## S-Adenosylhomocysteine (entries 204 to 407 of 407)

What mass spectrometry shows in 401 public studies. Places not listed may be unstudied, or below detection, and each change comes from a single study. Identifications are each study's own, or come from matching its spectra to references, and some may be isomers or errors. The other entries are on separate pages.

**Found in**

* colon contents (Mus musculus)	1 study
* brown adipocytes (Mus musculus)	1 study
* skin (Mus musculus)	1 study
* blood (Mus musculus)	1 study
* dorsal skin (Mus musculus)	1 study
* C2C12 cells (Mus musculus)	1 study
* tumor-associated macrophages (Mus musculus)	1 study
* oral squamous cell carcinoma (Mus musculus)	1 study
* femur (Mus musculus)	1 study
* heart left ventricle (Mus musculus)	1 study
* jejunum (Mus musculus)	1 study
* medial prefrontal cortex (Mus musculus)	1 study
* 4T1 tumor (Mus musculus)	1 study
* MSIE cells (Mus musculus)	1 study
* left ventricle (Mus musculus)	1 study
* J2 macrophages (Mus musculus)	1 study
* J2 macrophages (Mus musculus with Cowpox virus)	1 study
* NIH-3T3 cells (Mus musculus)	1 study
* heart ventricle (Mus musculus)	1 study
* lens (Mus musculus)	1 study
* lens fiber cells (Mus musculus)	1 study
* epididymal white adipose tissue (Mus musculus)	1 study
* visceral white adipose tissue (Mus musculus)	1 study
* CD8-positive T cells (Mus musculus)	1 study
* embryonic stem cells (Mus musculus)	1 study
* prostate (Mus musculus)	1 study
* placenta (Mus musculus)	1 study
* fetal serum (Mus musculus)	1 study
* entorhinal cortex (Mus musculus)	1 study
* primary visual cortex (Mus musculus)	1 study
* embryonic fibroblasts (Mus musculus)	1 study
* peritoneal macrophages (Mus musculus)	1 study
* renal cortex (Mus musculus)	1 study
* renal medulla (Mus musculus)	1 study
* striatum (Mus musculus)	1 study
* bone marrow stromal cells (Mus musculus)	1 study
* bone marrow monocytes (Mus musculus)	1 study
* testis (Mus musculus)	1 study
* cultured cells (Mycobacterium tuberculosis)	1 study
* post-larva (Mytilus edulis)	1 study
* cultured cells (Nostoc sp.)	1 study
* blood serum (Oreochromis niloticus)	1 study
* longissimus dorsi muscle (Oryctolagus cuniculus)	1 study
* abdominal aorta (Oryctolagus cuniculus)	1 study
* colonic contents (Ovis aries)	1 study
* rhizome (Paris fargesii)	1 study
* rhizome (Paris forrestii)	1 study
* rhizome (Paris polyphylla)	1 study
* rhizome (Paris polyphylla var. yunnanensis)	1 study
* gill (Penaeus vannamei)	1 study
* mycelium (Penicillium italicum)	1 study
* root (Piper sarmentosum)	1 study
* cultured cells (Prymnesium polylepis)	1 study
* cultured cells (Pseudomonas aeruginosa)	1 study
* cultured cells (Pseudomonas umsongensis)	1 study
* brain (Rattus norvegicus)	1 study
* colon (Rattus norvegicus)	1 study
* feces (Rattus norvegicus)	1 study
* kidney (Rattus norvegicus)	1 study
* myocardium (Rattus norvegicus)	1 study
* trigeminal nucleus caudalis (Rattus norvegicus)	1 study
* blood plasma (Rattus norvegicus)	1 study
* left ventricle (Rattus norvegicus)	1 study
* INS-1 cells (Rattus norvegicus)	1 study
* CTX TNA2 cells (Rattus norvegicus)	1 study
* NRK-49F cells (Rattus norvegicus)	1 study
* feces (Rhinolophus ferrumequinum)	1 study
* cultured cells (Roseovarius nubinhibens)	1 study
* intestine (Seriola dumerili)	1 study
* liver (Silurus meridionalis)	1 study
* leaf (Solanum habrochaites)	1 study
* glandular trichome (Solanum habrochaites)	1 study
* leaf (Solanum lycopersicum)	1 study
* glandular trichome (Solanum lycopersicum)	1 study
* leaf (Solanum tuberosum)	1 study
* root (Sorghum bicolor)	1 study
* cultured cells (Streptomyces ambofaciens)	1 study
* cultured cells (Streptomyces clavuligerus)	1 study
* jejunum (Sus scrofa)	1 study
* sausage (Sus scrofa)	1 study
* longissimus dorsi muscle (Sus scrofa)	1 study
* feces (Sus scrofa)	1 study
* heart (Sus scrofa)	1 study
* ileum (Sus scrofa)	1 study
* IPEC-J2 cells (Sus scrofa)	1 study
* IPEC-J2 cells (Sus scrofa with Porcine epidemic diarrhea virus)	1 study
* IPEC-J2 cells (Sus scrofa with Rotavirus A)	1 study
* IPEC-J2 cells (Sus scrofa with Rotavirus A with Porcine epidemic diarrhea virus)	1 study
* cultured cells (Synechococcus sp.)	1 study
* pupa (Telenomus remus)	1 study
* cultured cells (Thalassiosira pseudonana)	1 study
* larva (Thitarodes xiaojinensis)	1 study
* larva (Thitarodes xiaojinensis with Ophiocordyceps sinensis)	1 study
* anther (Triticum aestivum with Fusarium graminearum)	1 study
* leaf (Triticum aestivum)	1 study
* cultured cells (Yarrowia lipolytica)	1 study
* hindgut (microbial community with Bombus terrestris)	1 study

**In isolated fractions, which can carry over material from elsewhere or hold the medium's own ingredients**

* coral reef seawater, dissolved fraction (microbial community)	2 studies
* cell suspension culture, soluble fraction (Arabidopsis thaliana)	1 study
* cultured cells, culture medium (Aspergillus fumigatus)	1 study
* root apoplastic fluid, culture medium (Brassica rapa with Pseudomonas sp.)	1 study
* duodenum, mucus (Camelus bactrianus)	1 study
* jejunum, mucus (Camelus bactrianus)	1 study
* ileum, mucus (Camelus bactrianus)	1 study
* cultured cells, culture medium (Enterococcus faecium)	1 study
* seawater, dissolved metabolites (Gorgonia ventalina)	1 study
* PANC-1 cells, culture medium (Homo sapiens)	1 study
* adipocytes, culture medium (Homo sapiens)	1 study
* Caco-2 cells, culture medium (Homo sapiens)	1 study
* red blood cells, erythrocytes (Homo sapiens)	1 study
* cultured cells, culture medium (Lacticaseibacillus rhamnosus)	1 study
* MSIE cells, culture medium (Mus musculus)	1 study
* seawater, dissolved metabolites (Plexaura homomalla)	1 study
* seawater, dissolved metabolites (Porites astreoides)	1 study
* seawater, dissolved metabolites (Pseudodiploria strigosa)	1 study
* seawater, dissolved metabolites (Ramicrusta textilis)	1 study
* cultured cells, culture medium (Rhizopus microsporus)	1 study
* seawater, dissolved metabolites (Siderastrea siderea)	1 study
* cultured cells, culture medium (Streptomyces sp. HU2014)	1 study
* cultured cells, culture medium (Thalassiosira pseudonana)	1 study
* cultured cells, culture medium (microbial community)	1 study
* sponge-associated seawater, dissolved organic matter (microbial community with Niphates digitalis)	1 study
* sponge-associated seawater, dissolved organic matter (microbial community with Xestospongia muta)	1 study

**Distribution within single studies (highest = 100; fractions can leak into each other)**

* Homo sapiens: red blood cells 100, blood 32, blood plasma 1

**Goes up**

* spontaneously hypertensive rats vs Wistar-Kyoto rats — blood plasma of 40-week-old rats — 2.6x (n=6)
* carbapenem-susceptible K. pneumoniae sepsis vs culture-negative sepsis — serum of adult sepsis patients — 2x (n=15)
* M-CSF vs GM-CSF differentiation (7 days) — bone marrow-derived macrophages of C57BL/6J mice — 1.8x (n=6)
* middle cerebral artery occlusion stroke vs sham surgery — brain of rats — 2.9x (n=6)
* tumour vs adjacent normal tissue, patients over 65 — breast tissue from women with hormone receptor-positive invasive breast cancer — 2.4x (n=9)
* 200 µM resveratrol (4 h) vs untreated — myotubes differentiated in culture from mouse C2C12 myoblasts — 2.2x (n=3)
* 10 µM niclosamide vs DMSO vehicle, both SARS-CoV-2-infected (24 h) — human Calu-3 lung adenocarcinoma cells — 3.9x (n=4)
* 24 h activation vs naive (0 h) — splenic CD8+ T cells from 8-week-old C57BL/6J mice, cultured in vitro — 3.1x (n=3)
* 48 h activation vs naive (0 h) — splenic CD8+ T cells from 8-week-old C57BL/6J mice, cultured in vitro — 9.4x (n=3)
* left-sided tubular adenocarcinoma vs matched normal colon — left colon tissue from colorectal cancer patients — 1.5x (n=10)
* methionine plus ferrous ion (48 h) vs untreated — Microcystis aeruginosa cultures — 1.9x (n=3)
* phage-resistant mutant WRP vs wild type — enterotoxigenic Escherichia coli (ETEC) cells grown 18 h in LB medium — 1.6x (n=6)
* Sphingomonas paucimobilis-conditioned vs uninoculated LB medium — LB broth culture supernatant for Sphingomonas paucimobilis — 3.2x (n=3)
* pooled human serum vs RPMI medium (2 h) — cells of the clinical Escherichia coli isolate B36 — 1.6x (n=6)
* pooled human serum vs RPMI medium (2 h) — cells of the clinical Escherichia coli isolate MS14384 — 5.1x (n=6)
* pooled human serum vs RPMI medium (2 h) — cells of the clinical Escherichia coli isolate MS14387 — 2.5x (n=6)
* old vs young cells, both in control medium for 3 days — cells of the diatom Coscinodiscus radiatus RCC 7277 (intracellular metabolites) — 1.7x (n=5)
* Marinobacter sp. CS1 filtrate vs control medium, young cells — cells of the diatom Coscinodiscus radiatus RCC 7277 (intracellular metabolites) — 3.7x (n=5)
* Mameliella sp. CS4 filtrate vs control medium, young cells — cells of the diatom Coscinodiscus radiatus RCC 7277 (intracellular metabolites) — 2.5x (n=5)
* Mameliella sp. CS4 filtrate vs control medium, old cells — cells of the diatom Coscinodiscus radiatus RCC 7277 (intracellular metabolites) — 1.7x (n=5)
* MIT9313 (LLIV) vs MIT9301 (HLII), both at 10 µmol photons/m2/s — cells from axenic Prochlorococcus cultures — 4.1x (n=3)
* MIT0801 (LLI) vs MIT9301 (HLII), both at 10 µmol photons/m2/s — cells from axenic Prochlorococcus cultures — 2.2x (n=3)
* cobalamin limitation vs cobalamin replete, both under low light — cultures of the diatom Thalassiosira pseudonana CCMP1335 — 8.4x (n=3)
* cobalamin limitation vs cobalamin replete, both under saturating light — cultures of the diatom Thalassiosira pseudonana CCMP1335 — 9.4x (n=3)
* cobalamin limitation vs cobalamin replete, both at low light — cells of the diatom Navicula (Fistulifera) pelliculosa CCMP 543 filtered from exponential-phase cultures — 4.1x (n=3)
* cobalamin limitation vs cobalamin replete, both at saturating light — cells of the diatom Navicula (Fistulifera) pelliculosa CCMP 543 filtered from exponential-phase cultures — 1.8x (n=3)
* saturating light vs low light, both cobalamin replete — cells of the diatom Navicula (Fistulifera) pelliculosa CCMP 543 filtered from exponential-phase cultures — 1.7x (n=3)
* 50 vs 30 days after pollination — embryos of developing Juglans mandshurica fruit — 26x (n=3)
* cultivar Emerald Tassels vs Coral Fountain — leaves of 2-month-old greenhouse-grown Amaranthus caudatus plants — 2x (n=3)
* freezing at -4 °C vs 8 °C, Zhejiang cultivar — leaves of Kandelia obovata seedlings — 2.8x (n=6)
* northern Zhejiang vs southern Fujian cultivar, both frozen at -4 °C — leaves of Kandelia obovata seedlings — 2.2x (n=6)
* CcPmk1 deletion vs wild type — mycelium of Cytospora chrysosperma strain CFCC 89981 grown 2 days in potato dextrose broth with sterilized poplar branches — 2.5x (n=5)
* M1 polarization with LPS ± IFN-γ (12 h) vs unpolarized — thioglycolate-elicited peritoneal macrophages of mice, adherence-purified in culture — 2.7x (n=6)
* chronic kidney disease vs healthy — human urine — 2.6x (n=9)

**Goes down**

* Coxsackievirus A6 infection (5 dpi) vs uninfected — brain of ICR mice — 1.6x (n=6)
* with picoplankton (1 µm filtrate) vs microbes removed (0.1 µm filtrate), 24 h — dissolved metabolites of Caribbean coral reef seawater incubated in the dark — 2.6x (n=9)
* uric acid (6400 µmol/L, 48 h) vs MRS medium alone — conditioned MRS medium of Lacticaseibacillus rhamnosus M2b cultures — 4.3x (n=6)
* 0.02% glucose (starvation) vs 2% glucose — Schizosaccharomyces pombe 972 h- cells grown in EMM2 minimal medium — 13x (n=3)
* 0.03% glucose vs 2% glucose — Schizosaccharomyces pombe 972 h- cells grown in EMM2 minimal medium — 8.6x (n=3)
* 0.04% glucose vs 2% glucose — Schizosaccharomyces pombe 972 h- cells grown in EMM2 minimal medium — 7x (n=3)
* 0.08% glucose vs 2% glucose — Schizosaccharomyces pombe 972 h- cells grown in EMM2 minimal medium — 3x (n=3)
* 0.1% glucose vs 2% glucose — Schizosaccharomyces pombe 972 h- cells grown in EMM2 minimal medium — 2.4x (n=3)
* stationary phase (1 d) vs exponential phase, on glucose — Escherichia coli K-12 cells grown in shake flasks — 11x (n=3)
* stationary phase (3 d) vs exponential phase, on glucose — Escherichia coli K-12 cells grown in shake flasks — 15x (n=3)
* 60 min nitrogen starvation vs before starvation — wild-type Schizosaccharomyces pombe 972 h- cells grown in EMM2 medium — 3.7x (n=3)
* UV-B for 3 h vs control light at 3 h — Mesotaenium endlicherianum SAG 12.97 cells grown on solid medium — 1.9x (n=3)
* UV-B for 2 h vs control light at 2 h — Mesotaenium endlicherianum SAG 12.97 cells grown on solid medium — 1.8x (n=3)
* 3 h UV-B vs control light, at 4 h — Mesotaenium endlicherianum SAG 12.97 cells grown on solid medium — 1.7x (n=3)
* 3 h UV-B vs control light, at 5 h — Mesotaenium endlicherianum SAG 12.97 cells grown on solid medium — 1.9x (n=3)
* 3 h UV-B vs control light, at 6 h — Mesotaenium endlicherianum SAG 12.97 cells grown on solid medium — 1.6x (n=3)
* definitive endoderm vs pluripotent stem cells, wild type — definitive endoderm cells differentiated from human pluripotent stem cells vs human pluripotent stem cells — 2.3x (n=8)
* 30% alcohol (8 weeks) vs no alcohol — duodenal contents of male C57BL/6 mice — 5.3x (n=6)
* 90 vs 30 days after pollination — embryos of developing Juglans mandshurica fruit — 3.6x (n=3)
* podophyllotoxin vs control — colonic feces of Sprague-Dawley rats — 5.1x (n=7)
* redeye mutant vs iso31 control — heads of mixed-sex adult Drosophila melanogaster on the iso31 background — 1.7x (n=5)
* myocardial ischemia-reperfusion (infarct border zone) vs sham — left ventricular myocardium of male C57BL/6J mice — 3.6x (n=8)
* 3-bromopyruvate (2 h) vs water vehicle — human Hep-G2 hepatoblastoma cells — 1.6x (n=4)
* chloroquine (20 µM, 36 h) vs untreated — porcine immature Sertoli cells — 2.3x (n=4)
* Borrelia burgdorferi infection (1 h) vs uninfected — Ixodes scapularis ISE6 embryonic cells — 31x (n=4)
* ccRCC tumour vs adjacent normal kidney — surgically resected human kidney tissue from clear cell renal cell carcinoma patients — 1.6x (n=11)
* unilateral ischemia-reperfusion vs sham surgery (day 10) — kidney of adult male C57BL/6 mice — 16x (n=4)
* unilateral ureteral obstruction (14 days) vs sham, Insig1 flox/flox controls — left kidneys of male C57BL/6J mice — 1.8x (n=5)
* post-herbivory (6 weeks after leaf beetle feeding) vs no herbivory — surface-sterilized leaves of field-grown Camellia sinensis (cultivar Zhuyeqi) tea plants — 2.1x (n=3)
* heat stress (39 °C, 10 h/day, 7 days) vs normal temperature, both with saline gavage — liver of 8-week-old Kunming mice — 2.1x (n=3)
* 6 months vs 0 months of storage at 2 °C, cultivar Yanshanzaofeng — kernels of Chinese chestnut (Castanea mollissima) nuts stored at 2 °C — 3.2x (n=3)
* LPS (1 µg/ml, 24 h) vs vehicle — mouse RAW 264.7 macrophage cells — 1.5x (n=7)
* rsl2 rsl4 double mutant vs wild type Col-0 — roots of soil-grown Arabidopsis thaliana plants — 3.3x (n=3)
* storage at 20 °C for 4 days vs day 0 — preservative-free low-temperature pork sausage in natural porcine casing — 2.1x (n=6)
* storage at 20 °C for 6 days vs day 0 — preservative-free low-temperature pork sausage in natural porcine casing — 2.6x (n=6)
* storage at 20 °C for 8 days vs day 0 — preservative-free low-temperature pork sausage in natural porcine casing — 3x (n=6)
* storage at 20 °C for 10 days vs day 0 — preservative-free low-temperature pork sausage in natural porcine casing — 3.2x (n=6)
* storage at 20 °C for 12 days vs day 0 — preservative-free low-temperature pork sausage in natural porcine casing — 2.8x (n=6)
* Lactobacillus crispatus transwell co-culture (48 h) vs no bacteria — human SiHa cervical cancer cells — 2.3x (n=8)

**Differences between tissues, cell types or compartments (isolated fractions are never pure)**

* anterior insular cortex vs parietal cortex — cerebral cortex of adult crab-eating macaques — 1.6x higher (n=5)
* colonic vs duodenal contents, control mice — Mus musculus — 16x lower (n=6)
* ileal vs duodenal Peyer's patches — Camelus bactrianus mucus — 8.5x lower (n=6)
* liver vs dorsal skin, both after ethanol alone — Mus musculus — 1.6x higher (n=3)
* red blood cells vs whole blood — Homo sapiens — 3.6x higher (n=4)
* red blood cells vs plasma, after 10 h fasting — Homo sapiens — 52x higher (n=4)
* red blood cell fraction vs plasma — Homo sapiens — 970x higher (n=4)